## Metabolites in culture supernatant of mouse gut bacteria grown in standard medium (negative-ion LC-MS)

Gut bacteria of mouse origin were grown in liquid culture in standard medium with no added compound. After the cells were spun out, the cell-free supernatant was extracted with cold methanol and profiled by untargeted LC-MS. These cultures were the untreated comparison in a study of how the flavonoid 7,8-dihydroxyflavone reshapes gut microbial metabolism in the context of uric acid production.

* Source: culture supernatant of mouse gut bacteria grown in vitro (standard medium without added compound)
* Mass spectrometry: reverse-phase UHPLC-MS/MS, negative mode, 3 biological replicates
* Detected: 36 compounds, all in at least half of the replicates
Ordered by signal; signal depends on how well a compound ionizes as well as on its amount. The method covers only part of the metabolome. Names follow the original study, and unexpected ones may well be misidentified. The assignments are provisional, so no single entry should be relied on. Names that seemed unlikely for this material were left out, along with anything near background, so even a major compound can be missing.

* Xanthine
* Thymidine
* Uracil
* Stearic acid
* 2-Hydroxycaproic acid
* Uric acid
* Pantothenic acid
* Glutaric acid
* N-Acetylalanine
* Valeric acid
* 4-Hydroxyphenylpyruvic acid
* N-Acetylglutamic acid
* 3-Methyl-2-oxobutanoic acid
* 5-Aminopentanoic acid
* Deoxycytidine
* Deoxyuridine
* Pro-Leu
* 4-Hydroxyphenyllactic acid
* Anthranilic acid
* Phe-Pro
* Adenine
* Glutamic acid
* N-Acetylornithine
* 2-Hydroxyglutaric acid
* 5'-Methylthioadenosine
* Gly-Leu
* UDP
* 2'-Deoxyinosine
* Asparagine
* 2-Isopropylmalic acid
* Inosine
* Methionine
* cis-Aconitic acid
* Cytidine
* N-Acetylglucosamine
* Methionine sulfoxide

Purine and pyrimidine compounds lead the list, with xanthine and thymidine far above the rest, followed by uracil, and uric acid also detected. Products of microbial amino-acid metabolism, such as 4-hydroxyphenyllactic acid and short dipeptides, appear further down. Because this is spent medium, the ranking mixes unconsumed medium ingredients with compounds the bacteria released.